## Phospholipid species detected in mouse gastrocnemius muscle by negative-mode lipidomics

Gastrocnemius muscle was taken from adult male control mice and from littermates lacking Pex5 in fast skeletal muscle fibres. Pex5 is the receptor that imports most matrix proteins into peroxisomes, so its loss impairs peroxisomal functions such as fatty acid oxidation and the first steps of ether phospholipid (plasmalogen) synthesis. Freeze-dried muscle lipids were separated by normal-phase chromatography and detected by high-resolution mass spectrometry in negative ion mode, which favours acidic and ethanolamine phospholipids. Species are named by total carbons and double bonds across their chains, not by individual chains.

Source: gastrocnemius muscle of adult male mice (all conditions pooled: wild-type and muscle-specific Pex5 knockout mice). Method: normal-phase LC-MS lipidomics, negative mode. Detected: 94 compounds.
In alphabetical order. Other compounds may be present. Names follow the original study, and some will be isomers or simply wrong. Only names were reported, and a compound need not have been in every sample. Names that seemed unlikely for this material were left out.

LPA 16:0
LPA 18:0
LPA 18:1
LPA 18:2
LPA 20:4
LPA 22:6
LPE 16:0
LPE 16:1
LPE 18:0
LPE 18:1
LPE 18:2
LPE 20:3
LPE 20:4
LPE 22:4
LPE 22:5
LPE 22:6
LPE O-16:1 or LPE P-16:1
LPE O-18:1 or LPE P-18:1
LPE O-18:2 or LPE P-18:1
LPG 16:0
LPG 18:1
LPG 18:2
LPG 20:4
LPG 22:6
PA 34:1
PA 34:2
PA 36:1
PA 36:2
PA 36:4
PA 38:4
PA 38:5
PA 38:6
PA 40:6
PE 32:0
PE 32:1
PE 34:0
PE 34:1
PE 34:2
PE 36:1
PE 36:2
PE 36:3
PE 36:4
PE 36:5
PE 38:3
PE 38:4
PE 38:5
PE 38:7
PE 40:5
PE 40:6
PE 40:7
PE 40:8
PE 42:10
PE 42:6
PE 42:7
PE 42:8
PE 44:10
PE 44:12
PE O-34:1 or PE P-34:1
PE O-34:2 or PE P-34:2
PE O-34:4 or PE P-34:4
PE O-36:1 or PE P-36:1
PE O-36:2 or PE P-36:2
PE O-36:3 or PE P-36:3
PE O-36:4 or PE P-36:4
PE O-36:5 or PE P-36:5
PE O-36:6 or PE P-36:6
PE O-38:4 or PE P-38:4
PE O-38:5 or PE P-38:5
PE O-38:6 or PE P-38:6
PE O-38:7 or PE P-38:7
PE O-40:5 or PE P-40:5
PE O-40:6 or PE P-40:6
PE O-40:7 or PE P-40:7
PG 34:0
PG 34:2
PG 36:1
PG 36:2
PG 36:3
PG 36:4
PG 38:4
PG 38:5
PG 38:6
PG 40:6
PI 34:1
PI 34:2
PI 36:1
PI 36:2
PI 36:3
PI 36:4
PI 38:3
PI 38:4
PI 38:5
PI 38:6
PI 40:6

The species cover phosphatidylethanolamines, phosphatidylinositols, phosphatidylglycerols, phosphatidic acids and lyso forms of phosphatidic acid, phosphatidylethanolamine and phosphatidylglycerol, and many carry highly unsaturated totals such as 38:6, 40:6 and 42:10 that point to docosahexaenoic or arachidonic acid chains. A large set of ether-linked ethanolamine species was found, whose synthesis depends on peroxisomes; at this level of annotation alkyl and alkenyl (plasmalogen) forms cannot be told apart.